**CL 64:2**

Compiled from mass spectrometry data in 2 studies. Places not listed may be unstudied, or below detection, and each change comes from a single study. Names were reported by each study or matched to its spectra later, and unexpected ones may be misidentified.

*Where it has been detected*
skin fibroblasts (Homo sapiens)	1 study
RAW264.7 cells (Mus musculus)	1 study
cultured cells (Mycolicibacterium smegmatis)	1 study